== Deoxyuridine ==

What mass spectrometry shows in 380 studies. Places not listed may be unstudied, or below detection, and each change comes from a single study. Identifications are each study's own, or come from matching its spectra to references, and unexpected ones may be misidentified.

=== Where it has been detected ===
• feces (Mus musculus)	42 studies
• blood serum (Mus musculus)	39 studies
• feces (Homo sapiens)	29 studies
• liver (Mus musculus)	16 studies
• blood plasma (Homo sapiens)	13 studies
• cecal contents (Mus musculus)	11 studies
• blood plasma (Mus musculus)	10 studies
• colon contents (Mus musculus)	9 studies
• blood serum (Rattus norvegicus)	8 studies
• rumen fluid (Bos taurus)	7 studies
• cecal contents (Gallus gallus)	6 studies
• blood serum (Homo sapiens)	6 studies
• colon (Mus musculus)	5 studies
• blood plasma (Bos taurus)	4 studies
• intestinal contents (Mus musculus)	4 studies
• cultured cells (Staphylococcus aureus)	4 studies
• feces (Bos taurus)	3 studies
• AGS cells (Homo sapiens)	3 studies
• heart (Mus musculus)	3 studies
• gastrocnemius muscle (Mus musculus)	3 studies
• brain (Mus musculus)	3 studies
• cecal contents (Rattus norvegicus)	3 studies
• feces (Rattus norvegicus)	3 studies
• rectal contents (Bos taurus)	2 studies
• rumen fluid (Capra hircus)	2 studies
• blood serum (Gallus gallus)	2 studies
• HEK293 cells (Homo sapiens)	2 studies
• saliva (Homo sapiens)	2 studies
• MDA-MB-231 cells (Homo sapiens)	2 studies
• cerebrospinal fluid (Homo sapiens)	2 studies
• bone marrow-derived dendritic cells (Mus musculus)	2 studies
• lung (Mus musculus)	2 studies
• kidney (Mus musculus)	2 studies
• quadriceps muscle (Mus musculus)	2 studies
• liver (Oncorhynchus mykiss)	2 studies
• blood plasma (Rattus norvegicus)	2 studies
• liver (Rattus norvegicus)	2 studies
• blood serum (Sus scrofa)	2 studies
• bloodstream form (Trypanosoma brucei)	2 studies
• intestinal contents (Acrossocheilus fasciatus)	1 study
• salivary gland (Aedes aegypti)	1 study
• cultured cells (Aeromonas veronii)	1 study
• seed (Amaranthus caudatus)	1 study
• seed (Amaranthus cruentus)	1 study
• seed (Amaranthus hypochondriacus)	1 study
• feces (Andrias davidianus)	1 study
• larva (Anisakis simplex)	1 study
• hindgut (Apis mellifera)	1 study
• abdomen (Apis mellifera)	1 study
• coelomic fluid (Azumapecten farreri)	1 study
• cultured cells (Bacteria)	1 study
• liver (Bos grunniens)	1 study
• rumen fluid (Bos grunniens)	1 study
• jejunum (Bos grunniens)	1 study
• jejunum (Bos grunniens with Escherichia coli)	1 study
• jejunum (Bos grunniens with Escherichia coli with Pediococcus pentosaceus)	1 study
• blood serum (Bos taurus)	1 study
• jejunal contents (Bos taurus)	1 study
• milk (Bos taurus)	1 study
• ovary (Canis lupus familiaris)	1 study
• blood plasma (Capra hircus)	1 study
• rectal contents (Capra hircus)	1 study
• blood serum (Capra hircus)	1 study
• uterus (Capra hircus)	1 study
• feces (Cervus elaphus)	1 study
• antler tip mesenchyme (Cervus nippon)	1 study
• seed (Chenopodium quinoa)	1 study
• cultured cells (Chlorella)	1 study
• sperm (Crassostrea gigas)	1 study
• oocytes (Crassostrea gigas)	1 study
• hindgut (Cyprinus carpio)	1 study
• hindgut (Cyprinus carpio with Aeromonas hydrophila)	1 study
• intestinal contents (Cyprinus carpio)	1 study
• blood plasma (Equus caballus)	1 study
• feces (Felis catus)	1 study
• lung (Gallus gallus)	1 study
• lung (Gallus gallus with Avian orthoavulavirus 1)	1 study
• cecum (Gallus gallus)	1 study
• liver (Gallus gallus)	1 study
• cultured cells (Hannaella zeae)	1 study
• NCI-H28 cells (Homo sapiens)	1 study
• nasal lavage fluid (Homo sapiens)	1 study
• brain organoids (Homo sapiens)	1 study
• HCT116 cells (Homo sapiens)	1 study
• H1792 cells (Homo sapiens)	1 study
• colostrum (Homo sapiens)	1 study
• HK-2 cells (Homo sapiens)	1 study
• diabetic foot ulcer (Homo sapiens with Staphylococcus aureus)	1 study
• THLE-2 cells (Homo sapiens)	1 study
• left atrial appendage (Homo sapiens)	1 study
• definitive endoderm (Homo sapiens)	1 study
• kidney (Homo sapiens)	1 study
• AGS cells (Homo sapiens with Helicobacter pylori)	1 study
• AGS cells (Homo sapiens with Helicobacter pylori with Latilactobacillus sakei)	1 study
• A2780/DDP cells (Homo sapiens)	1 study
• bronchial epithelial lining fluid (Homo sapiens)	1 study
• sputum (Homo sapiens)	1 study
• Ramos cells (Homo sapiens)	1 study
• colorectal cancer organoids (Homo sapiens)	1 study
• PC-3M cells (Homo sapiens)	1 study
• ciPTEC cells (Homo sapiens)	1 study
• skin (Homo sapiens)	1 study
• patient-derived xenograft tumor (Homo sapiens with Mus musculus)	1 study
• breast tumor (Homo sapiens)	1 study
• meconium (Homo sapiens)	1 study
• U-87 MG cells (Homo sapiens)	1 study
• U-373MG cells (Homo sapiens)	1 study
• SCC13 cells (Homo sapiens)	1 study
• ciPTEC-14.4 cells (Homo sapiens)	1 study
• activated T cells (Homo sapiens)	1 study
• glioblastoma xenograft (Homo sapiens with Mus musculus)	1 study
• ascending aorta (Homo sapiens)	1 study
• colorectum (Homo sapiens)	1 study
• urine (Homo sapiens)	1 study
• pancreas (Homo sapiens)	1 study
• Panc 10.05 cells (Homo sapiens)	1 study
• ISE6 cells (Ixodes scapularis)	1 study
• ISE6 cells (Ixodes scapularis with Anaplasma phagocytophilum)	1 study
• ISE6 cells (Ixodes scapularis with Borrelia burgdorferi)	1 study
• ISE6 cells (Ixodes scapularis with Rickettsia buchneri)	1 study
• cultured cells (Klebsiella pneumoniae)	1 study
• anterior insular cortex (Macaca fascicularis)	1 study
• parietal cortex (Macaca fascicularis)	1 study
• primary visual cortex (Macaca fascicularis)	1 study
• colon (Macaca fascicularis)	1 study
• seed (Medicago truncatula)	1 study
• hippocampus (Mus musculus)	1 study
• duodenal contents (Mus musculus)	1 study
• jejunal contents (Mus musculus)	1 study
• ileal contents (Mus musculus)	1 study
• feces (Mus musculus with Romboutsia ilealis)	1 study
• lung (Mus musculus with Aspergillus fumigatus)	1 study
• oral squamous cell carcinoma (Mus musculus)	1 study
• bone marrow-derived macrophages (Mus musculus)	1 study
• heart left ventricle (Mus musculus)	1 study
• feces (Mus musculus with Rhizopus microsporus)	1 study
• hepatocellular carcinoma (Mus musculus)	1 study
• jejunum (Mus musculus)	1 study
• tumor-associated macrophages (Mus musculus)	1 study
• MSIE cells (Mus musculus)	1 study
• feces (Mus musculus with Saccharomyces boulardii)	1 study
• MC3T3-E1 cells (Mus musculus)	1 study
• intestine (Mus musculus)	1 study
• liver tumor (Mus musculus)	1 study
• colorectal tumor (Mus musculus)	1 study
• colonic contents (Mus musculus)	1 study
• gut contents (Mus musculus)	1 study
• stomach (Mus musculus)	1 study
• NIH-3T3 cells (Mus musculus)	1 study
• small intestinal content (Mus musculus)	1 study
• lens (Mus musculus)	1 study
• lens fiber cells (Mus musculus)	1 study
• epididymal white adipose tissue (Mus musculus)	1 study
• skeletal muscle (Mus musculus)	1 study
• visceral white adipose tissue (Mus musculus)	1 study
• embryonic stem cells (Mus musculus)	1 study
• prostate (Mus musculus)	1 study
• placenta (Mus musculus)	1 study
• fetal serum (Mus musculus)	1 study
• cerebral cortex (Mus musculus)	1 study
• embryonic fibroblasts (Mus musculus)	1 study
• striatum (Mus musculus)	1 study
• testis (Mus musculus)	1 study
• cultured cells (Nostoc sp.)	1 study
• blood plasma (Oryctolagus cuniculus)	1 study
• longissimus dorsi muscle (Oryctolagus cuniculus)	1 study
• abdominal aorta (Oryctolagus cuniculus)	1 study
• leaf (Osmanthus fragrans)	1 study
• rumen fluid (Ovis aries)	1 study
• colonic contents (Ovis aries)	1 study
• feces (Ovis aries)	1 study
• blood serum (Ovis aries)	1 study
• rumen contents (Ovis aries)	1 study
• longissimus dorsi muscle (Ovis aries)	1 study
• feces (Panthera tigris altaica)	1 study
• cultured cells (Prochlorococcus marinus)	1 study
• esophagus (Rattus norvegicus)	1 study
• colon (Rattus norvegicus)	1 study
• intestinal contents (Rattus norvegicus)	1 study
• urine (Rattus norvegicus)	1 study
• cultured cells (Saccharomyces cerevisiae)	1 study
• liver (Silurus meridionalis)	1 study
• intestinal contents (Siniperca chuatsi)	1 study
• cultured cells (Streptococcus pneumoniae)	1 study
• cultured cells (Streptomyces clavuligerus)	1 study
• feces (Sus scrofa)	1 study
• colon contents (Sus scrofa)	1 study
• heart (Sus scrofa)	1 study
• cultured cells (Synechococcus sp.)	1 study
• feces (Taeniopygia guttata)	1 study
• pupa (Telenomus remus)	1 study
• feces (Trachemys scripta elegans)	1 study
• fruiting body (Tremella fuciformis)	1 study
• cultured cells (Trichosporon asahii)	1 study
• rhizosphere soil (microbial community)	1 study
• aerobic granular sludge (microbial community)	1 study
• forest soil (microbial community)	1 study
• supragingival dental plaque (microbial community with Homo sapiens)	1 study
• hindgut (microbial community with Bombus terrestris)	1 study
• rhizosphere soil (microbial community with Glycine max)	1 study

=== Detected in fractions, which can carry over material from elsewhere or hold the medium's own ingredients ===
• cultured cells, culture medium (Akkermansia muciniphila)	1 study
• cultured cells, culture medium (Aspergillus fumigatus)	1 study
• cultured cells, culture medium (Bacillus sp. HC-1)	1 study
• cultured cells, culture medium (Enterococcus faecalis)	1 study
• cultured cells, culture medium (Enterococcus faecium)	1 study
• cultured cells, outer membrane vesicles (Escherichia coli)	1 study
• culture medium (Escherichia coli)	1 study
• cultured cells, culture medium (Gardnerella vaginalis)	1 study
• cultured cells, culture medium (Gordonia sp. HAEJ-1)	1 study
• seawater, dissolved metabolites (Gorgonia ventalina)	1 study
• Ect1/E6E7 cells, culture medium (Homo sapiens)	1 study
• Ect1/E6E7 cells, culture medium (Homo sapiens with Gardnerella vaginalis)	1 study
• Ect1/E6E7 cells, culture medium (Homo sapiens with Lactobacillus crispatus)	1 study
• VK2/E6E7 cells, culture medium (Homo sapiens)	1 study
• VK2/E6E7 cells, culture medium (Homo sapiens with Gardnerella vaginalis)	1 study
• VK2/E6E7 cells, culture medium (Homo sapiens with Lactobacillus crispatus)	1 study
• Caco-2 cells, culture medium (Homo sapiens)	1 study
• cultured cells, culture medium (Lacticaseibacillus rhamnosus)	1 study
• cultured cells, culture medium (Leucobacter sp. HA-1 with Bacillus sp. HC-1)	1 study
• cultured cells, culture medium (Leucobacter sp. HA-1 with Gordonia sp. HAEJ-1)	1 study
• MSIE cells, culture medium (Mus musculus)	1 study
• seawater, dissolved metabolites (Porites astreoides)	1 study
• seawater, dissolved metabolites (Pseudodiploria strigosa)	1 study
• seawater, dissolved metabolites (Ramicrusta textilis)	1 study
• cultured cells, culture medium (Rhizopus microsporus)	1 study
• seawater, dissolved metabolites (Siderastrea siderea)	1 study
• cultured cells, culture medium (Staphylococcus aureus)	1 study
• gut microbiome culture, culture medium (microbial community)	1 study
• seawater, dissolved metabolites (microbial community)	1 study
• biological soil crust, soil water (microbial community)	1 study

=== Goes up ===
• transplant recipients without GVHD (day 90) vs healthy sibling donors — human EDTA blood plasma from adults in HLA-identical sibling stem cell transplant pairs — 1.5x (n=30)
• B. infantis YLGB-1496 low dose vs saline, both with experimental NEC — blood serum of 13-day-old neonatal mice — 1.6x (n=4)
• intratracheal LPS (8 h) vs saline — serum of male C57BL/6 mice — 2.4x (n=5)
• acoziborole-resistant vs wild type, both with acoziborole — cultured bloodstream-form Trypanosoma brucei Lister 427 cells — 1.6x (n=4)
• S-MGB-234 (0.8 µM, 8 h) vs DMSO vehicle — cultured bloodstream-form Trypanosoma brucei brucei Lister 427 — 7.3x (n=4)
• intestinal Muc2 knockout vs wild type, both with cerulein-induced acute pancreatitis — cecal contents of mice — 1.7x (n=5)
• ssrA (tmRNA) deletion vs wild type — Aeromonas veronii C4 cells — 1.6x (n=6)
• uric acid (6400 µmol/L, 48 h) vs MRS medium alone — conditioned MRS medium of Lacticaseibacillus rhamnosus M2b cultures — 3.3x (n=6)
• spxB mutant vs wild type — Streptococcus pneumoniae D39 cells grown in chemically defined medium — 1.8x (n=6)
• fluconazole-resistant vs fluconazole-sensitive strain, both untreated — Trichosporon asahii yeast cells cultured in YPD medium — 8.6x (n=6)
• definitive endoderm vs pluripotent stem cells, wild type — definitive endoderm cells differentiated from human pluripotent stem cells vs human pluripotent stem cells — 3.7x (n=8)
• cefaclor exposure vs no antibiotic — feces of male C57BL/6J mice — 1.6x (n=10)
• Yulin Tong Bu formula vs no treatment, both in PCOS model mice — feces of female C57BL/6 mice — 3.7x (n=6)
• early supplementary milk replacer vs sow's milk only — jejunal contents of 21-day-old Bamei suckling piglets — 1.5x (n=17)
• tetracycline vs saline — liver of male ICR mice — 2.9x (n=7)
• cigarette smoke vs filtered air, 3 months — lung of female ApoE-/- mice — 1.7x (n=9)
• cigarette smoke vs filtered air, 6 months — lung of female ApoE-/- mice — 1.7x (n=9)
• Hi-MYC vs wild type, both on high-fat diet — dorsolateral prostate lobes of 24-week-old FVB mice — 2.1x (n=6)
• low-rate biogas slurry (250 m3/ha/yr) vs untreated — rhizosphere soil of poplar plantations — 2.4x (n=3)

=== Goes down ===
• high-fat high-fructose diet vs basal diet (10 weeks) — blood plasma of male Sprague-Dawley rats — 1.9x (n=6)
• experimental NEC vs healthy control — blood serum of 13-day-old neonatal mice — 1.7x (n=4)
• Charles River (hyperparasitemia-susceptible) vs Jackson (resistant) vendor mice — blood serum of 7-week-old female C57BL/6 mice — 3.2x (n=6)
• Envigo (hyperparasitemia-susceptible) vs Jackson (resistant) vendor mice — blood serum of 7-week-old female C57BL/6 mice — 2.8x (n=6)
• high-fat diet vs normal chow, both under normal light/dark cycle — cecal contents of male C57BL/6J mice — 4.8x (n=6)
• tylosin-selected macrolide-resistant strain vs sensitive parent strain — Streptococcus suis ATCC 700794 cells grown in Todd-Hewitt broth to exponential phase — 3.8x (n=6)
• Pkm2 knockout (4-hydroxytamoxifen-induced Cre-ER) vs wild type — immortalized mouse embryonic fibroblasts (Pkm2 floxed, Cre-ER) — 2x (n=4)
• bacterial colonization vs germ-free, at 9 weeks — feces of gnotobiotic C57BL/6J mice — 2.5x (n=4)
• bacteria plus yeast colonization vs germ-free, at 9 weeks — feces of gnotobiotic C57BL/6J mice — 3.7x (n=4)
• wild vs captive red deer — feces of Gansu red deer (Cervus elaphus kansuensis) — 2x (n=6)
• PCOS model (high-fat diet + DHEA) vs normal chow + vehicle — feces of female C57BL/6 mice — 4.8x (n=6)
• subarachnoid hemorrhage vs sham (24 h) — colon feces of adult male C57BL/6J mice — 4.8x (n=7)
• ccRCC tumour vs adjacent normal kidney — surgically resected human kidney tissue from clear cell renal cell carcinoma patients — 19x (n=11)
• postnatal day 3 vs embryonic day 18 — lenses of wild-type C57BL/6J mice — 4x (n=4)
• postnatal day 56 vs postnatal day 21, vehicle-treated — liver of C57BL/6 mice — 2.4x (n=6)
• yogurt (fermented) vs non-fermented milk — lyophilized dairy products made from cow's milk — quantified only in milk (n=5)
• 14 °C vs 26 °C for 4 h — pupae of the egg parasitoid Telenomus remus dissected from Spodoptera frugiperda host eggs — 1.9x (n=6)
• high-rate biogas slurry (375 m3/ha/yr) vs untreated — rhizosphere soil of poplar plantations — 2.7x (n=3)